N-Linoleoyltaurine

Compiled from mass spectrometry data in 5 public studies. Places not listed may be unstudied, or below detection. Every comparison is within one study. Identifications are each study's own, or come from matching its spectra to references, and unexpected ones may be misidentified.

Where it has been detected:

- blood plasma (Homo sapiens) — 1 study
- blood plasma (Mus musculus) — 1 study
- epididymal white adipose tissue (Mus musculus) — 1 study
- liver (Mus musculus) — 1 study
- skeletal muscle (Mus musculus) — 1 study
- blood serum (Mus musculus) — 1 study
- visceral white adipose tissue (Mus musculus) — 1 study
- blood serum (Rattus norvegicus) — 1 study
- heart (Sus scrofa) — 1 study